PC O-40:3

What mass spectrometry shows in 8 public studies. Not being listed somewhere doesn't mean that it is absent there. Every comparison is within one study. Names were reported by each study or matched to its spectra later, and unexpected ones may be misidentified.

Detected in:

* blood serum (Homo sapiens) | 1 study
* esophageal squamous cell carcinoma cells (Homo sapiens) | 1 study
* blood plasma (Homo sapiens) | 1 study
* blood plasma (Macaca fascicularis with Plasmodium knowlesi) | 1 study
* bone marrow plasma (Macaca fascicularis with Plasmodium knowlesi) | 1 study
* blood plasma (Macaca mulatta with Plasmodium knowlesi) | 1 study
* testis (Mus musculus) | 1 study
* ovary (Mytilus edulis) | 1 study
* testis (Mytilus edulis) | 1 study
* blood plasma (Rattus norvegicus) | 1 study

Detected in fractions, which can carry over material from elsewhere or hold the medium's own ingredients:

* bone marrow, blood plasma (Macaca mulatta with Plasmodium knowlesi) | 1 study